Metabolites reported in mouse serum, positive-ion LC-MS, in an LPS depression model with Platycodon grandiflorum leaf extract

Male ICR mice received saline, a single injection of bacterial lipopolysaccharide (LPS) to trigger depressive-like behaviour through inflammation, or LPS after a week of oral Platycodon grandiflorum leaf extract. Serum was collected after behavioural tests, extracted with methanol and profiled by reverse-phase liquid chromatography-mass spectrometry in positive ion mode. The names come from all groups together.

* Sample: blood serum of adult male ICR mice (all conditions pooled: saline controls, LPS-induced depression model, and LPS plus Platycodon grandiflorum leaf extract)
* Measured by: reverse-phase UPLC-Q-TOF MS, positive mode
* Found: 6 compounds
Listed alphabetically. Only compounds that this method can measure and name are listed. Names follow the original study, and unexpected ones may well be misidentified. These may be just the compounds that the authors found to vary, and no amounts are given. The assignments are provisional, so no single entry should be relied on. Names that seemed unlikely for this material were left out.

2-Oxoglutaric acid; Citric acid; Glycerophosphocholine; LPC 18:1; myo-Inositol; Sphinganine.

Two tricarboxylic acid cycle intermediates, citric acid and 2-oxoglutaric acid, are named together with myo-inositol, glycerophosphocholine, a lysophosphatidylcholine and the sphingolipid base sphinganine. This is a short list of metabolites the study singled out, not a full inventory of serum.